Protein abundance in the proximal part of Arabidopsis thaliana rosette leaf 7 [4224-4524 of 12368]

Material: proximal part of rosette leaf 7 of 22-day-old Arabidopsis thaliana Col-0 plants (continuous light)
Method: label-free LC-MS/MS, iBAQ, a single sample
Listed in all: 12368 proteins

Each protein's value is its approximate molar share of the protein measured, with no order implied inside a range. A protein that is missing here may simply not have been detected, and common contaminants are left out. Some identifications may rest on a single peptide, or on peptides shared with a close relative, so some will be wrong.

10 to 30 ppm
symbol,protein
AAK6,Adenylate kinase isoenzyme 6 homolog
ABCB19,ABC transporter B family member 19
ABH1,Nuclear cap-binding protein subunit 1
ACBP1,Acyl-CoA-binding domain-containing protein 1
ACX1.2,Putative peroxisomal acyl-coenzyme A oxidase 1.2
ADF1,Actin-depolymerizing factor 1
AGD12,ADP-ribosylation factor GTPase-activating protein AGD12
AHL10,AT-hook motif nuclear-localized protein 10
AL4,PHD finger protein ALFIN-LIKE 4
ALA11,Probable phospholipid-transporting ATPase 11
ALAAT2,"Alanine aminotransferase 2, mitochondrial"
AOC3,"Allene oxide cyclase 3, chloroplastic"
APY1,Apyrase 1
ARO2,
At1g01920,SET domain-containing protein
At1g02960,Kinetochore protein
At1g06440,(thale cress) hypothetical protein
At1g11090,(thale cress) hypothetical protein
At1g19880,Regulator of chromosome condensation (RCC1) family protein
At1g20880,RNA-binding (RRM/RBD/RNP motifs) family protein
At1g26160,5'-deoxynucleotidase
At1g44920,T12C22.21 protein
At1g56423,Uncharacterized protein
At1g60730,Probable aldo-keto reductase 5
At1g63010,SPX domain-containing membrane protein At1g63010
AT1G64370,
At1g65010,"Putative WEB family protein At1g65010, chloroplastic"
At1g65295,Ubiquitin carboxyl-terminal hydrolase
At1g66530,"Arginine--tRNA ligase, cytoplasmic"
At1g66940,non-specific serine/threonine protein kinase
At1g67750,Probable pectate lyase 5
At1g69510,cAMP-regulated phosphoprotein 19-related protein
At1g71430,Uncharacterized protein
At1g71810,"Uncharacterized aarF domain-containing protein kinase At1g71810, chloroplastic"
At1g72020,TonB-dependent heme receptor A
At1g78180,Probable mitochondrial adenine nucleotide transporter BTL2
At2g01190,AT2G01190 protein
At2g04690,Pyridoxamine 5'-phosphate oxidase family protein
At2g15860,DUF7798 domain-containing protein
At2g20930,AT2G20930 protein
At2g22400,Uncharacterized protein At2g22400
At2g25670,(thale cress) hypothetical protein
At2g29320,Tropinone reductase homolog At2g29320
At2g30880,Uncharacterized protein At2g30880
At2g31060,Putative GTP-binding protein
At2g32170,Uncharacterized protein At2g32170
At2g33180,(thale cress) hypothetical protein
At2g33630,3-beta hydroxysteroid dehydrogenase/isomerase domain-containing protein
At2g34300,Probable methyltransferase PMT25
At2g34930,Disease resistance family protein / LRR family protein
At2g36885,Expressed protein
At2g37400,Uncharacterized protein
At2g38610,KH domain-containing protein At2g38610
At2g39360,Probable receptor-like protein kinase At2g39360
At2g42975,(thale cress) hypothetical protein
At2g43235,Phosphoribosylformylglycinamidine synthase
At2g43780,At2g43780/F18O19.11
At2g44525,NADH dehydrogenase [ubiquinone] 1 alpha subcomplex assembly factor 3
At2g47060,Probable receptor-like protein kinase At2g47060
At2g47850,Zinc finger CCCH domain-containing protein 32
At3g01850,Ribulose-phosphate 3-epimerase
At3g04760,"Pentatricopeptide repeat-containing protein At3g04760, chloroplastic"
At3g05180,GDSL esterase/lipase At3g05180
At3g06035,Uncharacterized GPI-anchored protein At3g06035
AT3G07750,
At3g08840,D-alanine-D-alanine ligase family
At3g09800,Coatomer subunit zeta-2
AT3G11450,
At3g12130,Zinc finger CCCH domain-containing protein 36
At3g13160,Small ribosomal subunit protein mS79 (rPPR3b)
At3g15180,ARM repeat superfamily protein
At3g16220,Uncharacterized protein At3g16220
At3g18940,Uncharacterized protein At3g18940
At3g19508,LYR motif-containing protein At3g19508
At3g19800,"Large ribosomal RNA subunit accumulation protein YCED homolog 2, chloroplastic"
At3g19810,"Large ribosomal RNA subunit accumulation protein YCED homolog 1, chloroplastic"
At3g21360,Clavaminate synthase-like protein At3g21360
At3g23450,Uncharacterized protein At3g23450
At3g25150,AT3g25150/MJL12_9
At3g25545,AT3g25550/MWL2_17
At3g25640,Protein MIZU-KUSSEI 1
At3g26085,CAAX amino terminal protease family protein
At3g27230,At3g27230
At3g46220,E3 UFM1-protein ligase 1 homolog
At3g51130,PHAF1 protein At3g51130
At3g52610,GATA zinc finger protein
At3g52640/At3g52650,Nicastrin
At4g00750,Probable methyltransferase PMT15
At4g01870,TolB protein-like protein
At4g02725,At4g02725
At4g03020,Transducin family protein
At4g05540,P-loop containing nucleoside triphosphate hydrolases superfamily protein
At4g08320,TPR8
At4g09750,NAD(P)-binding Rossmann-fold superfamily protein
AT4G15020,
At4g15520,tRNA/rRNA methyltransferase SpoU type domain-containing protein
At4g16800,"Probable enoyl-CoA hydratase 2, mitochondrial"
At4g21110,AT4g21110/F7J7_50
At4g22485,Bifunctional inhibitor/lipid-transfer protein/seed storage 2S albumin superfamily protein
At4g24810,Uncharacterized protein At4g24810
At4g25290,DNA photolyase
At4g26210,Copia-like retroelement pol polyprotein
At4g32680,Transmembrane protein
At4g33110,S-adenosyl-L-methionine-dependent methyltransferases superfamily protein
At4g34412,At4g34412
At4g39880,Large ribosomal subunit protein uL23m
At5g01610,Uncharacterized protein At5g01610
At5g02890,HXXXD-type acyl-transferase family protein
At5g10050,3-oxoacyl-[acyl-carrier-protein] reductase
At5g11340,Acyl-CoA N-acyltransferases (NAT) superfamily protein
At5g14170,SWI/SNF complex component SNF12 homolog
At5g14680,Adenine nucleotide alpha hydrolases-like superfamily protein
At5g14720,Uncharacterized protein At5g14720
At5g15870,"glucan endo-1,3-beta-D-glucosidase"
AT5G16280,
At5g16730,"WEB family protein At5g16730, chloroplastic"
At5g19130,GPI transamidase component family protein / Gaa1-like family protein
AT5G22460,
At5g24260,At5g24260
At5g28740,Uncharacterized protein
At5g35735,Cytochrome b561 and DOMON domain-containing protein At5g35735
At5g40190,RNA ligase/cyclic nucleotide phosphodiesterase family protein
At5g42570,Endoplasmic reticulum transmembrane protein
At5g44390,Berberine bridge enzyme-like 25
At5g44730,(thale cress) hypothetical protein
At5g55530,(thale cress) hypothetical protein
AT5G56020,
At5g58100,Transmembrane protein
At5g58950,At5g58950
ATO,Splicing factor SF3a60 homolog
ATTI3,Defensin-like protein 194
ATXR2,Histone-lysine N-methyltransferase ATXR2
B'GAMMA,Serine/threonine protein phosphatase 2A 59 kDa regulatory subunit B' gamma isoform
BIO2,"Biotin synthase, mitochondrial"
BSK8,Serine/threonine-protein kinase BSK8
CBP60B,Calmodulin-binding protein 60 B
CDC5,Cell division cycle 5-like protein
CESA6,Cellulose synthase A catalytic subunit 6 [UDP-forming]
CHMP1B,ESCRT-related protein CHMP1B
CID11,Polyadenylate-binding protein-interacting protein 11
CLASP,CLIP-associated protein
CML35,Probable calcium-binding protein CML35
CML42,Calcium-binding protein CML42
COG2,Conserved oligomeric Golgi complex subunit 2
COG7,Conserved oligomeric Golgi complex subunit 7
CPK13,Calcium-dependent protein kinase 13
CPN60B3,"Chaperonin 60 subunit beta 3, chloroplastic"
CRK40,Cysteine-rich receptor-like protein kinase 40
CSLE1,Cellulose synthase-like protein E1
CSN2,COP9 signalosome complex subunit 2
CSN7,COP9 signalosome complex subunit 7
CYP71B20,Cytochrome P450 71B20
CYP76C1,Cytochrome P450 76C1
CYP89A2,Cytochrome P450 89A2
CYP94D2,
D6PKL1,Serine/threonine-protein kinase D6PKL1
DEX1,Protein DEFECTIVE IN EXINE FORMATION 1
DGS1,"Protein DGS1, mitochondrial"
DUT,Deoxyuridine 5'-triphosphate nucleotidohydrolase
EIF(ISO)4G2,Eukaryotic translation initiation factor isoform 4G-2
ELF5A-1,Eukaryotic translation initiation factor 5A-1
ELI5,Phenylacetaldehyde synthase
EMB1796,"Pentatricopeptide repeat-containing protein At3g49240, mitochondrial"
EMB260,
ESP1,
ETFQO,"Electron transfer flavoprotein-ubiquinone oxidoreductase, mitochondrial"
EXA1,Protein ESSENTIAL FOR POTEXVIRUS ACCUMULATION 1
EXPA13,Expansin-A13
EXPA8,Expansin-A8
FAS2,Chromatin assembly factor 1 subunit FAS2
FKBP42,Peptidyl-prolyl cis-trans isomerase FKBP42
FKBP65,Peptidyl-prolyl cis-trans isomerase FKBP65
FOLB1,Dihydroneopterin aldolase 1
FUT12,Putative fucosyltransferase-like protein
GCD1,Small ribosomal subunit protein mS75
GFA2,"Chaperone protein dnaJ GFA2, mitochondrial"
GGH3,Probable gamma-glutamyl hydrolase 3
GGPPS9,"Geranylgeranyl pyrophosphate synthase 9, chloroplastic"
GIP1,GBF-interacting protein 1
GPT,
GPX3,"Probable glutathione peroxidase 3, mitochondrial"
GRV2,DnaJ homolog subfamily C GRV2
HCF107,Protein high chlorophyll fluorescent 107
HGL1,
HINT3,Adenylylsulfatase HINT3
HINT4,Bifunctional adenosine 5'-phosphosulfate phosphorylase/adenylylsulfatase HINT4
HTD1,Protein HEAT STRESS TOLERANT DWD 1
IQM1,IQ domain-containing protein IQM1
KEU,SNARE-interacting protein KEULE
KIC,Calcium-binding protein KIC
KIN14B,Kinesin-like protein KIN-14B
LA1,La protein 1
LPPG,Lipid phosphate phosphatase gamma
MEBL,Membrane protein of ER body-like protein
MED4,Mediator of RNA polymerase II transcription subunit 4
MEFG2,"Elongation factor G-2, mitochondrial"
MEX1,"Maltose excess protein 1, chloroplastic"
MIRO2,Mitochondrial Rho GTPase 2
MNS1,"Mannosyl-oligosaccharide 1,2-alpha-mannosidase MNS1"
MPK16,Mitogen-activated protein kinase 16
MPK7,Mitogen-activated protein kinase 7
MSRA1,Peptide methionine sulfoxide reductase A1
MTACP1,"Acyl carrier protein 1, mitochondrial"
MTV1,Protein MODIFIED TRANSPORT TO THE VACUOLE 1
MUB3,Membrane-anchored ubiquitin-fold protein 3
NANA,"Aspartic proteinase NANA, chloroplast"
NAT3,Nucleobase-ascorbate transporter 3
NCBP,Eukaryotic translation initiation factor NCBP
NPSN13,Novel plant SNARE 13
NUA,Nuclear-pore anchor
NUDT15,"Nudix hydrolase 15, mitochondrial"
OTU1,OVARIAN TUMOR DOMAIN-containing deubiquitinating enzyme 1
OTU5,OVARIAN TUMOR DOMAIN-containing deubiquitinating enzyme 5
PA200,Proteasome activator subunit 4
PABN2,Polyadenylate-binding protein 2
PAE5,Pectin acetylesterase 5
PAO5,Probable polyamine oxidase 5
PAT13,Probable protein S-acyltransferase 13
PCMP-A2,"Pentatricopeptide repeat-containing protein At4g18520, chloroplastic"
PEL1,Protein PELOTA 1
PEP,RNA-binding KH domain-containing protein PEPPER
PER39,Peroxidase 39
PFD5,Prefoldin subunit 5
PFK6,ATP-dependent 6-phosphofructokinase 6
PIN3,Auxin efflux carrier component 3
PLT5,Polyol transporter 5
PMAT2,Phenolic glucoside malonyltransferase 2
PME34,Probable pectinesterase/pectinesterase inhibitor 34
PMEI11,Pectinesterase inhibitor 11
PMP,
PNG1,Peptide-N(4)-(N-acetyl-beta-glucosaminyl)asparagine amidase
PNSB3,"Photosynthetic NDH subunit of subcomplex B 3, chloroplastic"
PSY1,"Phytoene synthase 1, chloroplastic"
PTAC3,
PVA22,Vesicle-associated protein 2-2
PXG4,Probable peroxygenase 4
QUA2,Probable pectin methyltransferase QUA2
RABA1F,Ras-related protein RABA1f
RABA5A,Ras-related protein RABA5a
RABE1A,Ras-related protein RABE1a
RBOHD,Respiratory burst oxidase homolog protein D
RBP47B,Polyadenylate-binding protein RBP47B
REC3,Protein REDUCED CHLOROPLAST COVERAGE 3
RH20,DEAD-box ATP-dependent RNA helicase 20
RH22,DEAD-box ATP-dependent RNA helicase 22
RH24,DEAD-box ATP-dependent RNA helicase 24
RH39,DEAD-box ATP-dependent RNA helicase 39
RH40,DEAD-box ATP-dependent RNA helicase 40
RH47,"DEAD-box ATP-dependent RNA helicase 47, mitochondrial"
RH52,DEAD-box ATP-dependent RNA helicase 52
RHM3,"Trifunctional UDP-glucose 4,6-dehydratase/UDP-4-keto-6-deoxy-D-glucose 3,5-epimerase/UDP-4-keto-L-rhamnose-reductase RHM3"
RPS11B,Small ribosomal subunit protein uS17y
RPS19,Small ribosomal subunit protein uS19m
S40-7,Protein S40-7
SAC8,Phosphoinositide phosphatase SAC8
SBT4.14,Subtilisin-like protease SBT4.14
SCL30,Serine/arginine-rich SC35-like splicing factor SCL30
SD18,Receptor-like serine/threonine-protein kinase SD1-8
SEU,Transcriptional corepressor SEUSS
SH3P3,SH3 domain-containing protein 3
SLP1,Shewanella-like protein phosphatase 1
SLP2,Shewanella-like protein phosphatase 2
SRP9,Signal recognition particle 9 kDa protein
SUS6,Sucrose synthase 6
SYP122,Syntaxin-122
SYP32,Syntaxin-32
TET7,Tetraspanin-7
TGD4,"Protein TRIGALACTOSYLDIACYLGLYCEROL 4, chloroplastic"
TIN1,Protein TUNICAMYCIN INDUCED 1
TIP41L,TIP41-like protein
TMN4,Transmembrane 9 superfamily member 4
TOM20-3,Mitochondrial import receptor subunit TOM20-3
TOM2A,Tobamovirus multiplication protein 2A
TOPP8,Serine/threonine-protein phosphatase PP1 isozyme 8
TPR2,Topless-related protein 2
TPS8,"Probable alpha,alpha-trehalose-phosphate synthase [UDP-forming] 8"
TRI,Tropinone reductase homolog At2g29330
TRS130,Trafficking protein particle complex II-specific subunit 130 homolog
TRX4,Thioredoxin H4
TUBA6,Tubulin alpha-6 chain
U1A,U1 small nuclear ribonucleoprotein A
U2AF65B,Splicing factor U2af large subunit B
UBC27,Ubiquitin-conjugating enzyme E2 27
UBC35,Ubiquitin-conjugating enzyme E2 35
UBC7,Ubiquitin-conjugating enzyme E2 7
UCH2,Ubiquitin carboxyl-terminal hydrolase 2
UEV1A,Ubiquitin-conjugating enzyme E2 variant 1A
UGT76C1,UDP-glycosyltransferase 76C1
UGT80A2,Sterol 3-beta-glucosyltransferase UGT80A2
UMK1,Probable UMP-CMP kinase 1
UPL3,E3 ubiquitin-protein ligase UPL3
VAMP727,Vesicle-associated membrane protein 727
VHA-d1,V-type proton ATPase subunit d1
VPS51,Vacuolar protein sorting-associated protein 51 homolog
VTI11,Vesicle transport v-SNARE 11
WAK2,Wall-associated receptor kinase 2
WCRKC2,"Thioredoxin-like 3-2, chloroplastic"
WIN2,Probable protein phosphatase 2C 59
WIT2,WPP domain-interacting tail-anchored protein 2
XXT5,Probable xyloglucan 6-xylosyltransferase 5
YLMG1-1,"YlmG homolog protein 1-1, chloroplastic"